PC 39:5

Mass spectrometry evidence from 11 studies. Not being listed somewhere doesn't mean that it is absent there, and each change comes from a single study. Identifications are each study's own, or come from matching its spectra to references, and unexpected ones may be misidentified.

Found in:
* blood plasma (Homo sapiens); 3 studies
* liver (Mus musculus); 3 studies
* young adult (Caenorhabditis elegans); 1 study
* kidney marrow (Danio rerio); 1 study
* blood (Homo sapiens); 1 study
* heart (Mus musculus); 1 study
* alveolar macrophages (Mus musculus); 1 study

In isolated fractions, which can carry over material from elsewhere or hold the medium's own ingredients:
* retina, photoreceptor outer segments (Danio rerio); 1 study